Title: PC 16:0_22:5

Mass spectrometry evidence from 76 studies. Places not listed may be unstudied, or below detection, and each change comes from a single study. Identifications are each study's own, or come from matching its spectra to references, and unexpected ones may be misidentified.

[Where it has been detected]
- blood plasma (Homo sapiens) — 7 studies
- blood serum (Homo sapiens) — 6 studies
- blood serum (Mus musculus) — 6 studies
- blood serum (Rattus norvegicus) — 4 studies
- heart (Mus musculus) — 3 studies
- coelomic fluid (Azumapecten farreri) — 1 study
- blood serum (Capra hircus) — 1 study
- kidney marrow (Danio rerio) — 1 study
- blood (Homo sapiens) — 1 study
- nasal cavity (Homo sapiens) — 1 study
- liver (Homo sapiens) — 1 study
- NCI-H2452 cells (Homo sapiens) — 1 study
- iPSC-derived brain organoids (Homo sapiens) — 1 study
- LIM1215 cells (Homo sapiens) — 1 study
- NCI-H460 cells (Homo sapiens) — 1 study
- HEC-1-B cells (Homo sapiens) — 1 study
- N/TERT-1 cells (Homo sapiens) — 1 study
- SH-SY5Y cells (Homo sapiens) — 1 study
- blood plasma (Homo sapiens with Trypanosoma brucei) — 1 study
- uterine fluid (Homo sapiens) — 1 study
- OVCAR-8 cells (Homo sapiens) — 1 study
- follicular fluid (Homo sapiens) — 1 study
- corpus callosum (Homo sapiens) — 1 study
- PANC-1 cells (Homo sapiens) — 1 study
- SW1990 cells (Homo sapiens) — 1 study
- breast cancer cell lines (Homo sapiens) — 1 study
- EO771 cells (Mus musculus) — 1 study
- hematopoietic stem cells (Mus musculus) — 1 study
- skin wound (Mus musculus) — 1 study
- skin (Mus musculus) — 1 study
- colon (Mus musculus) — 1 study
- MC3T3-E1 cells (Mus musculus) — 1 study
- cecal contents (Mus musculus) — 1 study
- milk (Mus musculus) — 1 study
- liver tumor (Mus musculus) — 1 study
- colorectal tumor (Mus musculus) — 1 study
- liver (Mus musculus) — 1 study
- blood plasma (Mus musculus) — 1 study
- testis (Mus musculus) — 1 study
- bone marrow-derived megakaryocytes (Mus musculus) — 1 study
- megakaryocytes (Mus musculus) — 1 study
- cerebral cortex (Mus musculus) — 1 study
- macrophages (Mus musculus) — 1 study
- hippocampus (Mus musculus) — 1 study
- skeletal muscle satellite cells (Ovis aries) — 1 study
- left ventricle (Papio anubis) — 1 study
- brain (Rattus norvegicus) — 1 study
- left ventricle (Rattus norvegicus) — 1 study
- cardiomyocytes (Rattus norvegicus) — 1 study
- blood plasma (Rattus norvegicus) — 1 study
- intestinal contents (Salmo salar) — 1 study
- liver (Silurus meridionalis) — 1 study
- biceps femoris muscle (Sus scrofa) — 1 study
- backfat (Sus scrofa) — 1 study
- liver (Sus scrofa) — 1 study
- blood serum (Sus scrofa) — 1 study

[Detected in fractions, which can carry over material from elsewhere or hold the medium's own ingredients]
- Huh7 cells, Golgi apparatus (Homo sapiens) — 1 study
- brain, synaptic junctions (Mus musculus) — 1 study

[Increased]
- SV40 large T-immortalized mouse embryonic fibroblasts | TOFA (8 h) vs DMSO | 1.7× (n=3)
- SV40 large T-immortalized mouse embryonic fibroblasts | TOFA plus erastin vs erastin alone (8 h) | 1.7× (n=3)
- megakaryocytes from bone marrow of C57BL/6J mice | day 7 thrombopoietin culture vs freshly isolated day 0 | 1.6× (n=3)

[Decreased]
- megakaryocytes differentiated in culture with thrombopoietin from bone marrow cells of C57BL/6J mice | day 3 vs day 1 of megakaryocyte differentiation | 2.1× (n=3)
- megakaryocytes differentiated in culture with thrombopoietin from bone marrow cells of C57BL/6J mice | day 7 vs day 1 of megakaryocyte differentiation | 1.7× (n=3)
- mouse EO771 breast cancer cells | palmitoleic acid (5 µM, 2 days) vs DMSO | 1.6× (n=3)